Metabolites in colonic contents of unstressed C57BL/6J mice (positive ion mode)

Colonic contents from unstressed C57BL/6J control mice in a chronic restraint stress study were analysed by untargeted reversed-phase liquid chromatography with high-resolution mass spectrometry in positive ion mode. The material contains remnants of the diet, host secretions including bile and sloughed epithelium, and metabolites made by gut bacteria.

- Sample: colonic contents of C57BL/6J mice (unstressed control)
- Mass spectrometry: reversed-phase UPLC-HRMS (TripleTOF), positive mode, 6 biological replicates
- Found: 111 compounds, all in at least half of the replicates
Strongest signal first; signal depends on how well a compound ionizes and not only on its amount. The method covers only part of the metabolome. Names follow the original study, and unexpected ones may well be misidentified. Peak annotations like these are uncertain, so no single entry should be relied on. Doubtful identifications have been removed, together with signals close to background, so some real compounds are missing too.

1. LPC 16:0
2. Deoxycholic acid
3. MG 18:2
4. Stearoyl ethanolamide
5. Cholic acid
6. Oleoyl ethanolamide
7. Palmitoylethanolamide
8. LPC O-16:0
9. MG 16:0
10. MG 18:3
11. MG 18:1
12. Adenine
13. LPC 20:4
14. 13-OxoODE
15. SM 18:1;O2/16:0
16. LPC O-18:1
17. 12-Ketodeoxycholic acid
18. LPC 20:3
19. 13-HODE
20. PC 16:0_18:2
21. LPE 14:0
22. Kynurenic acid
23. Bilirubin
24. PC 16:0_18:1
25. LPC 17:0
26. Cer 18:1;O2/16:0
27. Leu-Pro
28. PC 16:0_20:4
29. LPC 14:0
30. 5-Hydroxyindoleacetic acid
31. 3-Phosphoglyceric acid
32. LPC 15:0
33. PC 18:0_20:4
34. Ribose
35. Tyrosine
36. Taurine
37. LPC 22:6
38. Val-Ile
39. Valine
40. CAR 4:0
41. 12,13-EpOME
42. N-Acetylcadaverine
43. LPC 18:3
44. Phe-Pro
45. Ile-Leu
46. N-Acetylneuraminic acid
47. Nicotinic acid
48. Phe-Leu
49. Tryptophan
50. Glycitein
51. LPE 20:4
52. Trehalose
53. Daidzein
54. Lys-Ile
55. CAR 18:1
56. Tyr-Pro
57. Pantothenic acid
58. Phe-Val
59. Val-Pro
60. N1-Acetylspermidine
61. Taurocholic acid
62. Pro-Ile
63. CAR 3:0
64. Creatine
65. LPE 16:1
66. 9,10-DiHOME
67. Equol
68. Pipecolic acid
69. Ile-Arg
70. Cytidine
71. Thymine
72. Pro-Arg
73. Riboflavin
74. 2-Methylbutyrylcarnitine
75. Lys-Phe
76. LPC 22:5
77. Methionine
78. CAR 10:0
79. Glycerophosphoglycerol
80. gamma-Glu-Leu
81. Proline
82. Phe-Arg
83. Azelaic acid
84. Val-Val
85. Ile-Thr
86. Dihydrodaidzein
87. Enterolactone
88. Stachyose
89. Leu-Arg
90. Gln-Glu
91. MG 18:0
92. Uracil
93. Raffinose
94. Glycerophosphocholine
95. Uridine
96. Histamine
97. Taurodeoxycholic acid
98. Leu-Glu
99. N-Acetylphenylalanine
100. His-Pro
101. Indolelactic acid
102. Aspartic acid
103. CAR 2:0
104. O-Desmethylangolensin
105. Urocanic acid
106. Glucose 1-phosphate
107. Tryptamine
108. Deoxycytidine
109. Glycerophosphoric acid
110. Xanthurenic acid
111. FAD

Lysophosphatidylcholines, the bile acids deoxycholic and cholic acid, monoacylglycerols and N-acylethanolamines such as oleoyl- and palmitoylethanolamide are among the most intense features. Numerous dipeptides point to ongoing protein digestion, while raffinose, stachyose, glycitein and daidzein are typical of soy in rodent chow, and equol is a bacterial product of daidzein.